TG 20:1_36:4

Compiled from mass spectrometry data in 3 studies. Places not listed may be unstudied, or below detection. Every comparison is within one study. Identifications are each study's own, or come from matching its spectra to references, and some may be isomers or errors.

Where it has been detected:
- N/TERT-1 cells (Homo sapiens)	1 study
- breast cancer cell lines (Homo sapiens)	1 study
- EO771 cells (Mus musculus)	1 study

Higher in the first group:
- palmitoleic acid (5 µM, 2 days) vs DMSO [mouse EO771 breast cancer cells]: 5.8× (n=3)